Positive-mode HILIC lipid species identified in human left ventricular heart tissue from Barth syndrome and non-failing donors

Left ventricular myocardium from boys with Barth syndrome, an X-linked disorder of cardiolipin remodelling caused by TAFAZZIN variants, was analysed together with adult non-failing donor hearts. Lipids from freeze-dried tissue were separated by class using hydrophilic-interaction chromatography and detected as positive ions. The page lists the species named across all hearts, without amounts.

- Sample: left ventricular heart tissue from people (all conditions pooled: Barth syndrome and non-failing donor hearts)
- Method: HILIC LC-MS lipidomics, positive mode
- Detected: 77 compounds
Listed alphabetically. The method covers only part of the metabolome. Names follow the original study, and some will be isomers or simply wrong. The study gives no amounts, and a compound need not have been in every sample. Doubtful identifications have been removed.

- CAR 10:0
- CAR 10:1
- CAR 12:0
- CAR 12:1
- CAR 14:0
- CAR 14:1
- CAR 14:2
- CAR 16:0
- CAR 16:0;OH
- CAR 16:1
- CAR 18:0
- CAR 18:1
- CAR 18:1;OH
- CAR 18:2
- LPC 16:0
- LPC 16:1
- LPC 18:0
- LPC 18:1
- LPC 18:2
- LPC 20:3
- LPC 20:4
- LPC 22:6
- LPC O-16:0 or LPC P-16:0
- PC 32:0
- PC 32:1
- PC 32:2
- PC 34:0
- PC 34:1
- PC 34:2
- PC 34:3
- PC 36:1
- PC 36:2
- PC 36:3
- PC 36:4
- PC 36:5
- PC 38:3
- PC 38:4
- PC 38:5
- PC 38:6
- PC 40:4
- PC 40:5
- PC 40:6
- PC 40:7
- PC O-32:0 or PC P-32:0
- PC O-32:1 or PC P-32:1
- PC O-34:0 or PC P-34:0
- PC O-34:1 or PC P-34:1
- PC O-34:2 or PC P-34:2
- PC O-36:1 or PC P-36:1
- PC O-36:2 or PC P-36:2
- PC O-36:3 or PC P-36:3
- PC O-36:4 or PC P-36:4
- PC O-36:5 or PC P-36:5
- PC O-38:4 or PC P-38:4
- PC O-38:5 or PC P-38:5
- PC O-38:6 or PC P-38:6
- SM 32:1;O2
- SM 33:1;O2
- SM 34:0;O2
- SM 34:1;O2
- SM 34:2;O2
- SM 35:1;O2
- SM 36:0;O2
- SM 36:1;O2
- SM 36:2;O2
- SM 38:0;O2
- SM 38:1;O2
- SM 38:2;O2
- SM 39:1;O2
- SM 40:0;O2
- SM 40:1;O2
- SM 40:2;O2
- SM 41:1;O2
- SM 41:2;O2
- SM 42:0;O2
- SM 42:1;O2
- SM 42:2;O2

Medium- and long-chain acylcarnitines, including hydroxylated C16 and C18:1 forms, are the esters that carry fatty acids into mitochondria for beta-oxidation, the heart's main fuel route. The remaining species are choline-containing membrane lipids, namely diacyl and ether-linked phosphatidylcholines, lysophosphatidylcholines and sphingomyelins. Heart tissue contains blood, so some of these lipids may partly come from plasma.